**Polar metabolites in isolated human red blood cells kept in glucose-containing buffer over a circadian time course (GC-MS)**

Red blood cells from healthy human donors were purified, depleted of remaining nucleated cells, and incubated in Krebs-Henseleit buffer with glucose. Samples were collected at intervals across a daily cycle and combined here. Because red cells lack a nucleus, any daily rhythm in them must arise without gene transcription, and the study asks whether glucose metabolism through glycolysis and the pentose phosphate pathway oscillates. Polar metabolites were extracted from washed cell pellets, chemically derivatized and measured by gas chromatography–mass spectrometry.

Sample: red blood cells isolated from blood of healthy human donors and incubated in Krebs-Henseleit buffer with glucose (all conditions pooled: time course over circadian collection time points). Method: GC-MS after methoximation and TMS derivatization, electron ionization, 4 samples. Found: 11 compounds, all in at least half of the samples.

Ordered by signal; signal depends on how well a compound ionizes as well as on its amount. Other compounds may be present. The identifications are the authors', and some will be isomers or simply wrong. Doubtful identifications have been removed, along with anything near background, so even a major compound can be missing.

1. Glucose
2. Valine
3. Serine
4. Proline
5. Phenylalanine
6. Isoleucine
7. Aminomalonic acid
8. 3-Phosphoglyceric acid
9. Sedoheptulose 7-phosphate
10. Ribulose 5-phosphate
11. Glucose 6-phosphate

Glucose leads the list, which fits cells held in a glucose-containing buffer; red cells take up glucose freely, so part of this signal may come from the surrounding medium. Alongside several free amino acids, intermediates of glycolysis (glucose 6-phosphate, 3-phosphoglyceric acid) and of the pentose phosphate pathway (ribulose 5-phosphate, sedoheptulose 7-phosphate) were detected, the two routes central to the study's question.